**Hydrocinnamic acid**

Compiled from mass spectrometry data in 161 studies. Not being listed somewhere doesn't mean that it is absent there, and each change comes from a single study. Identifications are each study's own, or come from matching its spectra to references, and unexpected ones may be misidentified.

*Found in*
  feces (Mus musculus) | 22 studies
  blood serum (Mus musculus) | 18 studies
  blood plasma (Homo sapiens) | 17 studies
  feces (Homo sapiens) | 17 studies
  blood serum (Homo sapiens) | 16 studies
  cecal contents (Mus musculus) | 7 studies
  cecal contents (Gallus gallus) | 6 studies
  colon contents (Mus musculus) | 5 studies
  rumen fluid (Bos taurus) | 4 studies
  blood plasma (Mus musculus) | 4 studies
  colon (Mus musculus) | 4 studies
  blood plasma (Bos taurus) | 3 studies
  saliva (Homo sapiens) | 3 studies
  liver (Mus musculus) | 3 studies
  blood serum (Rattus norvegicus) | 3 studies
  blood serum (Sus scrofa) | 3 studies
  blood serum (Bos taurus) | 2 studies
  urine (Homo sapiens) | 2 studies
  urine (Mus musculus) | 2 studies
  cecal content (Rattus norvegicus) | 2 studies
  hindgut (Apis mellifera) | 1 study
  jejunum (Bos grunniens) | 1 study
  jejunum (Bos grunniens with Escherichia coli) | 1 study
  jejunum (Bos grunniens with Escherichia coli with Pediococcus pentosaceus) | 1 study
  rectal contents (Bos taurus) | 1 study
  jejunal contents (Bos taurus) | 1 study
  feces (Felis catus) | 1 study
  blood serum (Gallus gallus) | 1 study
  blood (Homo sapiens) | 1 study
  sputum (Homo sapiens) | 1 study
  patient-derived xenograft tumor (Homo sapiens with Mus musculus) | 1 study
  colon (Macaca fascicularis) | 1 study
  feces (Manis javanica with Manis pentadactyla) | 1 study
  hepatocellular carcinoma (Mus musculus) | 1 study
  gastrocnemius muscle (Mus musculus) | 1 study
  intestinal contents (Mus musculus) | 1 study
  lung (Mus musculus) | 1 study
  stomach (Mus musculus) | 1 study
  fetal serum (Mus musculus) | 1 study
  blood serum (Mus musculus with Babesia microti) | 1 study
  blood plasma (Oryctolagus cuniculus) | 1 study
  rumen fluid (Ovis aries) | 1 study
  colonic contents (Ovis aries) | 1 study
  rumen contents (Ovis aries) | 1 study
  feces (Panthera tigris altaica) | 1 study
  crown root peel (Piper methysticum) | 1 study
  lateral root (Piper methysticum) | 1 study
  stem peel (Piper methysticum) | 1 study
  blood plasma (Rattus norvegicus) | 1 study
  feces (Rattus norvegicus) | 1 study
  blood plasma (Sus scrofa) | 1 study
  feces (Sus scrofa) | 1 study
  milk (Sus scrofa) | 1 study
  sausage (Sus scrofa) | 1 study
  grassland soil (microbial community) | 1 study
  rhizosphere soil (microbial community with Solanum lycopersicum) | 1 study
  rhizosphere soil (microbial community with Solanum lycopersicum with Ralstonia solanacearum) | 1 study
  supragingival dental plaque (microbial community with Homo sapiens) | 1 study

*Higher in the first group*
  brain heart infusion broth culture medium of Fusobacterium mortiferum ATCC 25557; broth after Fusobacterium mortiferum growth vs uninoculated broth: 180x (n=4)
  feces of mice; ketogenic diet vs control purified diet: 4.6x (n=5)
  feces of male BALB/c mice; paeonol 50 mg/kg vs vehicle, both with 3% DSS colitis: 4.5x (n=7)
  rhizosphere soil of tomato (Solanum lycopersicum) plants; 35 °C vs 25 °C, both inoculated with Ralstonia solanacearum: 4.9x (n=6)
  preservative-free low-temperature pork sausage in natural porcine casing; storage at 20 °C for 4 days vs day 0: 5.1x (n=6)
  preservative-free low-temperature pork sausage in natural porcine casing; storage at 20 °C for 6 days vs day 0: 4.5x (n=6)
  preservative-free low-temperature pork sausage in natural porcine casing; storage at 20 °C for 8 days vs day 0: 3.5x (n=6)
  preservative-free low-temperature pork sausage in natural porcine casing; storage at 20 °C for 10 days vs day 0: 3.1x (n=6)
  preservative-free low-temperature pork sausage in natural porcine casing; storage at 20 °C for 12 days vs day 0: 2.9x (n=6)

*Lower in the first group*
  EDTA blood plasma of adults; transplant recipients at acute GvHD onset vs healthy sibling donors: 3.2x (n=12)
  human EDTA blood plasma from adults in HLA-identical sibling stem cell transplant pairs; transplant recipients without GVHD (day 90) vs healthy sibling donors: 4.4x (n=30)
  human EDTA blood plasma from adults in HLA-identical sibling stem cell transplant pairs; transplant recipients at acute GVHD onset vs healthy sibling donors: 5.1x (n=26)
  blood plasma of adults; primary tolerant transplant recipients vs their healthy sibling donors: 3.1x (n=18)
  blood plasma of multiparous Holstein dairy cows; day of calving vs 21 days prepartum: 2.5x (n=22)
  blood serum of mice; control purified diet vs chow, at baseline (0 h): 5.1x (n=5)
  blood serum of mice; ketogenic diet vs chow, at baseline (0 h): 3.9x (n=5)
  blood serum of BALB/c mice; co-housed with pet store mice (4 weeks) vs specific pathogen-free, BALB/c: 2.4x (n=6)
  serum of female BALB/c mice; Babesia microti infection, 9 days vs non-infected: 2.7x (n=8)
  blood serum of 87-week-old female C57BL/6J mice; calorie restriction in two meals (fasted overnight) vs ad libitum feeding (not fasted): 1.5x (n=8)
  blood serum of 87-week-old female C57BL/6J mice; 4 h time-restricted feeding (fasted overnight) vs ad libitum feeding (not fasted): 1.8x (n=7)
  blood serum of 87-week-old female C57BL/6J mice; 8 h time-restricted feeding (fasted overnight) vs ad libitum feeding (not fasted): 2.2x (n=7)
  feces of mice; control purified diet vs chow: 57x (n=5)
  feces of mice; non-absorbable antibiotics vs saline, both after total lung irradiation: 2.6x (n=6)
  feces of mice; high-fat diet vs control diet: 38x (n=3)
  feces of mice; Hypsizygus marmoreus vs none, both on a high-fat diet: 6.4x (n=5)
  colonic and rectal feces of neonatal Wistar rats; hypoxic-ischemic brain damage vs sham surgery, both given saline: 3x (n=6)
  human feces; infants vs their mothers: 20x (n=65)
  feces of female C57BL/6J mice; antibiotic treatment vs untreated: quantified only in control (n=8)